**Time course of small molecules in HepG2 conditioned medium over 72 hours, HILIC LC-MS**

Human HepG2 liver cancer cells were seeded in DMEM with 10% fetal bovine serum and non-essential amino acids. Medium was sampled at seeding, after 24 h and after 72 h. One-microlitre portions were extracted and analysed by hydrophilic-interaction LC-MS, to follow which medium components cells take up and which they release.

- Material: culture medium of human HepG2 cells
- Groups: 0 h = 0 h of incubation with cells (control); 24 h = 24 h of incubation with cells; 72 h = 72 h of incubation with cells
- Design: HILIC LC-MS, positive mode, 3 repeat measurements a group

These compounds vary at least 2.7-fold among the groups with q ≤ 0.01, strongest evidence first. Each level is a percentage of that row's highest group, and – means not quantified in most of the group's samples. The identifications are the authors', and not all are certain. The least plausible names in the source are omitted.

Choline: 0 h = 100, 24 h = 67, 72 h = 3; 7-Methylguanine: 0 h = 2, 24 h = 7, 72 h = 100; Phenylalanine: 0 h = 100, 24 h = 86, 72 h = 5; 1-Methyladenosine: 0 h = 7, 24 h = 15, 72 h = 100; Methionine: 0 h = 100, 24 h = 90, 72 h = 14; Leucine: 0 h = 100, 24 h = 75, 72 h = 18; N2,N2-Dimethylguanosine: 0 h = 15, 24 h = 23, 72 h = 100; Glutamine: 0 h = 100, 24 h = 73, 72 h = 14; Cytidine: 0 h = 100, 24 h = 11, 72 h = 50; Pseudouridine: 0 h = 29, 24 h = 34, 72 h = 100; Methylguanosine: 0 h = 25, 24 h = 30, 72 h = 100; Isoleucine: 0 h = 100, 24 h = 77, 72 h = 31; Sarcosine: 0 h = 31, 24 h = 69, 72 h = 100; Hypoxanthine: 0 h = 100, 24 h = 44, 72 h = 32; Tryptophan: 0 h = 100, 24 h = 89, 72 h = 26; CAR 6:0: 0 h = 100, 24 h = 72, 72 h = 27.
Valine: 0 h = 100, 24 h = 83, 72 h = 32; Methionine sulfoxide: 0 h = 93, 24 h = 100, 72 h = 28; Proline: 0 h = 33, 24 h = 44, 72 h = 100; Adenosine: 0 h = 22, 24 h = 58, 72 h = 100.

Choline and essential amino acids such as phenylalanine, methionine and leucine are highest at 0 h and fall by 72 h, as the cells consume them. Modified nucleobases and nucleosides follow the opposite course and peak at 72 h; these include 7-methylguanine, 1-methyladenosine, N2,N2-dimethylguanosine and pseudouridine, and they are typical end products of RNA turnover that cells excrete. The replicates are repeat extractions of medium from one culture.